**Metabolites in cultures of the marine Synechococcus strain WH7803**

WH7803 is a widely distributed and well-studied open-ocean Synechococcus strain. Cells were grown under continuous blue light in artificial seawater medium with nothing added, and harvested pellets were profiled by untargeted liquid chromatography-mass spectrometry. Heterotrophic bacteria were present in the cultures alongside the cyanobacterium.

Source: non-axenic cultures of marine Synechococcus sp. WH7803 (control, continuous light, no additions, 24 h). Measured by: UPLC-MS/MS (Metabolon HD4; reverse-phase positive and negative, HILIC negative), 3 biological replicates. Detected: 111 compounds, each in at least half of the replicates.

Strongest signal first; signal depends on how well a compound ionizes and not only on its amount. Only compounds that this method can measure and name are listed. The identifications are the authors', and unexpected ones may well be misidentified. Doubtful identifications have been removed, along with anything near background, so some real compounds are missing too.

| Rank | Name | Found in |
| --- | --- | --- |
| 1 | Glutamic acid | 3/3 |
| 2 | Palmitoleic acid | 3/3 |
| 3 | Pheophytin a | 3/3 |
| 4 | Myristic acid | 3/3 |
| 5 | Stearic acid | 3/3 |
| 6 | Leucine | 3/3 |
| 7 | Isoleucine | 3/3 |
| 8 | Phenylalanine | 3/3 |
| 9 | Carotene diol | 3/3 |
| 10 | Proline | 3/3 |
| 11 | Arginine | 3/3 |
| 12 | Succinic acid | 3/3 |
| 13 | Valine | 3/3 |
| 14 | Alanine | 3/3 |
| 15 | Methionine | 3/3 |
| 16 | Aspartic acid | 3/3 |
| 17 | Histidine | 3/3 |
| 18 | Serine | 3/3 |
| 19 | Lysine | 3/3 |
| 20 | Threonine | 3/3 |
| 21 | Glycerophosphoglycerol | 3/3 |
| 22 | Xanthine | 3/3 |
| 23 | Tryptophan | 3/3 |
| 24 | Tyrosine | 3/3 |
| 25 | Galactosylglycerol (tentative) | 3/3 |
| 26 | Glutamine | 3/3 |
| 27 | Phosphate | 3/3 |
| 28 | Citric acid | 3/3 |
| 29 | gamma-Glu-Cys | 3/3 |
| 30 | Glyceric acid | 3/3 |
| 31 | Citrulline | 3/3 |
| 32 | Malic acid | 3/3 |
| 33 | 2-Isopropylmalic acid | 3/3 |
| 34 | Asparagine | 3/3 |
| 35 | Ornithine | 3/3 |
| 36 | Glycine | 3/3 |
| 37 | Glycerol 3-phosphate | 3/3 |
| 38 | Adenosine | 3/3 |
| 39 | Agmatine | 3/3 |
| 40 | Inosine | 3/3 |
| 41 | 2-Oxoglutaric acid | 3/3 |
| 42 | Uridine | 3/3 |
| 43 | Glutathione | 3/3 |
| 44 | Glucose | 3/3 |
| 45 | Pyroglutamic acid | 3/3 |
| 46 | Fumaric acid | 3/3 |
| 47 | Cysteine | 3/3 |
| 48 | Uracil | 3/3 |
| 49 | Methionine sulfoxide | 3/3 |
| 50 | Guanine | 3/3 |
| 51 | Glutathione disulfide | 3/3 |
| 52 | Adenine | 3/3 |
| 53 | Spermidine | 3/3 |
| 54 | AMP | 3/3 |
| 55 | N-Acetylglutamic acid | 3/3 |
| 56 | Ketoleucine | 3/3 |
| 57 | PG 16:0_16:1 (tentative) | 3/3 |
| 58 | MG 16:0 | 3/3 |
| 59 | Deoxyuridine | 3/3 |
| 60 | Guanosine | 3/3 |
| 61 | 5'-Methylthioadenosine | 3/3 |
| 62 | Histidinol | 3/3 |
| 63 | Thymidine | 3/3 |
| 64 | Hypoxanthine | 3/3 |
| 65 | 3-Methyl-2-oxovaleric acid | 3/3 |
| 66 | Homoserine or Homoserine lactone | 3/3 |
| 67 | Digalactosylglycerol (tentative) | 3/3 |
| 68 | Lactic acid | 3/3 |
| 69 | Sedoheptulose 7-phosphate | 3/3 |
| 70 | Diaminopimelic acid | 3/3 |
| 71 | 3-Methyl-2-oxobutanoic acid | 3/3 |
| 72 | CMP | 3/3 |
| 73 | S-Adenosylmethionine | 3/3 |
| 74 | Cys-Gly | 3/3 |
| 75 | Nicotinic acid mononucleotide | 3/3 |
| 76 | Glycerol | 2/3 |
| 77 | S-Adenosylhomocysteine | 3/3 |
| 78 | Pantothenic acid | 3/3 |
| 79 | Aconitic acid | 3/3 |
| 80 | Deoxyadenosine | 3/3 |
| 81 | Dihydroxyacetone phosphate | 3/3 |
| 82 | Argininosuccinic acid | 3/3 |
| 83 | Nicotinic acid | 3/3 |
| 84 | Cytosine | 3/3 |
| 85 | Deoxyguanosine | 3/3 |
| 86 | 4-Hydroxyphenylpyruvic acid | 3/3 |
| 87 | 5-Aminolevulinic acid | 3/3 |
| 88 | NMN | 3/3 |
| 89 | Xanthosine | 3/3 |
| 90 | N2-Acetylornithine | 3/3 |
| 91 | Nicotinamide | 3/3 |
| 92 | Cytidine | 3/3 |
| 93 | Phenylpyruvic acid | 3/3 |
| 94 | NAD+ | 3/3 |
| 95 | 3-Phosphoglyceric acid | 3/3 |
| 96 | IMP | 3/3 |
| 97 | 2-Hydroxyglutaric acid | 3/3 |
| 98 | GMP | 3/3 |
| 99 | Thymine | 3/3 |
| 100 | Thiamine monophosphate | 3/3 |
| 101 | FAD | 3/3 |
| 102 | ADP-ribose | 3/3 |
| 103 | Thiamine | 3/3 |
| 104 | Phosphoenolpyruvic acid | 3/3 |
| 105 | Homocysteine | 3/3 |
| 106 | 6-Phosphogluconic acid | 3/3 |
| 107 | Pyridoxal 5'-phosphate | 3/3 |
| 108 | FMN | 3/3 |
| 109 | Heme | 3/3 |
| 110 | Pseudouridine | 3/3 |
| 111 | Quinolinic acid | 3/3 |

Glutamate, palmitoleic acid, pheophytin a and myristic acid lead, with pheophytin a a degradation product of chlorophyll a. The branched-chain amino acids leucine, isoleucine and valine rank notably high.